== PC 38:5 ==

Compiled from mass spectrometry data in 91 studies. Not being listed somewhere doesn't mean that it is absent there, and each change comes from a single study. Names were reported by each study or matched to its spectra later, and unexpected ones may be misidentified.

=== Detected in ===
- blood plasma (Homo sapiens): 11 studies
- blood serum (Homo sapiens): 10 studies
- liver (Mus musculus): 5 studies
- heart (Mus musculus): 3 studies
- blood plasma (Macaca mulatta with Plasmodium knowlesi): 2 studies
- blood plasma (Mus musculus): 2 studies
- blood serum (Mus musculus): 2 studies
- colon contents (Mus musculus): 2 studies
- whole body (Anopheles coluzzii with Plasmodium falciparum): 1 study
- seed (Arabidopsis thaliana): 1 study
- wing (Bombyx mori): 1 study
- BmN cells (Bombyx mori): 1 study
- young adult (Caenorhabditis elegans): 1 study
- adult (Caenorhabditis elegans): 1 study
- blood serum (Canis lupus familiaris): 1 study
- lung (Canis lupus familiaris): 1 study
- lung (Canis lupus familiaris with Toxocara canis): 1 study
- whole adult fly (Drosophila melanogaster): 1 study
- peripheral blood mononuclear cells (Homo sapiens): 1 study
- blood (Homo sapiens): 1 study
- foreskin fibroblasts (Homo sapiens): 1 study
- Huh7 cells (Homo sapiens): 1 study
- iPSC-derived neural cells (Homo sapiens): 1 study
- skeletal muscle (Homo sapiens): 1 study
- heart left ventricle (Homo sapiens): 1 study
- neuroblastoma PDX-derived organoid cells (Homo sapiens): 1 study
- left atrial appendage (Homo sapiens): 1 study
- urine (Homo sapiens): 1 study
- kidney (Homo sapiens): 1 study
- breast milk (Homo sapiens): 1 study
- colorectal cancer organoids (Homo sapiens): 1 study
- lung (Homo sapiens): 1 study
- HEK293 cells (Homo sapiens): 1 study
- THP-1 macrophages (Homo sapiens): 1 study
- esophageal squamous cell carcinoma cells (Homo sapiens): 1 study
- brain organoids (Homo sapiens): 1 study
- corpus callosum (Homo sapiens): 1 study
- intestinal contents (Larimichthys crocea): 1 study
- promastigotes (Leishmania donovani): 1 study
- colon (Macaca fascicularis): 1 study
- blood plasma (Macaca fascicularis with Plasmodium knowlesi): 1 study
- bone marrow plasma (Macaca fascicularis with Plasmodium knowlesi): 1 study
- blood plasma (Macaca mulatta with Plasmodium coatneyi): 1 study
- bone marrow plasma (Macaca mulatta with Plasmodium knowlesi): 1 study
- hepatopancreas (Macrobrachium rosenbergii): 1 study
- sperm (Mus musculus): 1 study
- gastrocnemius muscle (Mus musculus): 1 study
- BV-2 cells (Mus musculus): 1 study
- feces (Mus musculus): 1 study
- tear fluid (Mus musculus): 1 study
- C2C12 cells (Mus musculus): 1 study
- colorectal tumor (Mus musculus): 1 study
- colon contents (Mus musculus with Toxoplasma gondii): 1 study
- brain (Mus musculus): 1 study
- inner ear (Mus musculus): 1 study
- CD8-positive T cells (Mus musculus): 1 study
- brown adipose tissue (Mus musculus): 1 study
- cerebral cortex (Mus musculus): 1 study
- colon contents (Mus musculus with Trichinella spiralis): 1 study
- alveolar macrophages (Mus musculus): 1 study
- ovary (Mytilus edulis): 1 study
- testis (Mytilus edulis): 1 study
- blood plasma (Rattus norvegicus): 1 study
- liver (Rattus norvegicus): 1 study
- leaf (Solanum lycopersicum): 1 study
- blood serum (Sus scrofa): 1 study
- ocean water column (microbial community): 1 study

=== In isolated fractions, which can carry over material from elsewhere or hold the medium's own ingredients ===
- liver, microsomes (Gadus morhua): 1 study
- blood plasma, very-low-density lipoproteins (Homo sapiens): 1 study
- bone marrow, blood plasma (Macaca mulatta with Plasmodium knowlesi): 1 study
- BV-2 cells, culture medium (Mus musculus): 1 study
- hepatocytes, lipid droplets (Mus musculus): 1 study
- SK-N-SH cells, virions (Tick-borne encephalitis virus with Homo sapiens): 1 study

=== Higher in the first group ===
- Scd1 knockout vs wild type, both differentiated for 96 h, in mouse C2C12 cells: 1.6-fold (n=3)
- Scd1 knockout vs wild type, both differentiated with 10 µM oleic acid, in mouse C2C12 cells: 1.8-fold (n=3)
- acute Toxoplasma gondii ME49 infection (day 10) vs PBS-gavaged uninfected, in colonic contents of female C57BL/6J mice: 2-fold (n=6)

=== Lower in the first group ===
- 48 h activation vs naive (0 h), in splenic CD8+ T cells from 8-week-old C57BL/6J mice, cultured in vitro: 5.3-fold (n=3)
- 96 h after activation vs naive (0 h), in splenic CD8+ T cells from 8-week-old C57BL/6J mice, cultured in vitro: 4.5-fold (n=3)
- hepatocyte PGC-1α4 overexpression vs Alb-Cre control, females on MASLD diet, in liver of female mice fed a high-fat, high-fructose, cholesterol-rich diet: 1.6-fold (n=10)

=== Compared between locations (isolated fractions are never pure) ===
- ovary vs testis, in Mytilus edulis: 2-fold lower (n=43)